Metabolites detected in unsonicated Rhizopus-fermented soybean tempe (sonication time screening control)

Tempe is a traditional Indonesian food in which cooked, dehulled soybeans (Glycine max) are fermented by a Rhizopus mould that knits the beans into a solid cake. These samples were made by the normal process without ultrasound and served as the reference in a study of sonicating soybeans for different lengths of time before soaking. Polar metabolites from freeze-dried tempe were derivatized with trimethylsilyl groups and profiled by gas chromatography-mass spectrometry.

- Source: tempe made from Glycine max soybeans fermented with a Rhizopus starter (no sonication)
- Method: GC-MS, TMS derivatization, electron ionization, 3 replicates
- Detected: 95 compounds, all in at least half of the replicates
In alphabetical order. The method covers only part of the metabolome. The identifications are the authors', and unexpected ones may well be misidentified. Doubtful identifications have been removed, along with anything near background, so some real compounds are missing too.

- 2-Aminoadipic acid
- 2-Aminobutyric acid
- 2-Hydroxybutyric acid
- 2-Oxoglutaric acid
- 3-Hydroxy-3-methylglutaric acid
- 3-Hydroxybutyric acid
- 4-Hydroxybenzoic acid
- 4-Hydroxyphenylacetic acid
- Adenine
- Adenosine
- Alanine
- Arachidic acid
- Asparagine
- Aspartic acid
- beta-Alanine
- Citramalic acid
- Citric acid or Isocitric acid
- Daidzein
- Erythritol
- Ethanolamine
- Ferulic acid
- Fructose
- Fructose 6-phosphate
- Fumaric acid
- GABA
- Galactinol
- Galactitol
- Galactose
- Galacturonic acid
- Genistein
- Gentiobiose
- Glucaric acid
- Gluconic acid
- Glucose
- Glucuronic acid
- Glutamic acid
- Glutamine
- Glyceric acid
- Glycerol
- Glycine
- Histidine
- Homogentisic acid
- Hypoxanthine
- Inosine
- Inositol
- Isoleucine
- Lactic acid
- Leucine
- Lysine
- Malic acid
- Malonic acid
- Maltose
- Maltotriose
- Mannitol
- Melibiose
- Methionine
- Myristic acid
- N-Acetylglucosamine
- Nicotinic acid
- Oleic acid
- Oxaloacetic acid or Pyruvic acid
- Palmitic acid
- Pantothenic acid
- Phenylalanine
- Phenyllactic acid
- Phosphate
- Phosphoethanolamine
- Proline
- Putrescine
- Pyroglutamic acid
- Raffinose
- Ribose
- Ribulose 5-phosphate or Xylulose 5-phosphate
- Serine
- Sinapic acid
- Sorbitol
- Succinic acid
- Sucrose
- Threitol
- Threonic acid
- Threonine
- Thymine
- Trehalose
- Tryptophan
- Tyrosine
- Uracil
- Urea
- Uric acid
- Uridine
- Urocanic acid
- Valine
- Xanthine
- Xanthosine
- Xylitol
- Xylonic acid

Besides amino acids and sugars, the list includes the soybean sugar raffinose and its precursor galactinol, the isoflavones daidzein and genistein, and the phenolic acids ferulic and sinapic acid from the bean. Nucleosides and bases such as adenosine, inosine, uridine and xanthosine point to nucleic acid breakdown during fermentation.